## Kaempferitrin

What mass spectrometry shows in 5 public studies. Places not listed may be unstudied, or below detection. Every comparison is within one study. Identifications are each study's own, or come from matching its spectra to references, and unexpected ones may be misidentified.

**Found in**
* leaf (Arabidopsis thaliana)	4 studies
* leaf (Arabidopsis thaliana with Pseudomonas syringae)	2 studies
* leaf (Arabidopsis thaliana with Botrytis cinerea)	1 study
* flower (Arabidopsis thaliana)	1 study

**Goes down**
* leaves of 5-week-old Arabidopsis thaliana plants (Col-0 background) | med16 mutant vs wild type, both mock-treated (24 h) | 2.7-fold (n=4)
* leaves of 5-week-old Arabidopsis thaliana plants (Col-0 background) | med16 mutant vs wild type, both 72 h after P. syringae infection | 1.7-fold (n=4)
* leaves of 5-week-old Arabidopsis thaliana plants (Col-0 background) | med18 mutant vs wild type, both 72 h after P. syringae infection | 2.4-fold (n=4)
* leaves of 5-week-old Arabidopsis thaliana plants (Col-0 background) | med25 mutant vs wild type, both 72 h after P. syringae infection | 1.6-fold (n=4)